**TG 46:5**

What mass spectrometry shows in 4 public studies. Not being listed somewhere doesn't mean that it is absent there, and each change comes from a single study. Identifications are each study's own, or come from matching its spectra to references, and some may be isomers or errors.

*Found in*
* young adult (Caenorhabditis elegans)  1 study
* cultured cells (Chaetoceros tenuissimus)  1 study
* breast milk (Homo sapiens)  1 study
* ocean water column (microbial community)  1 study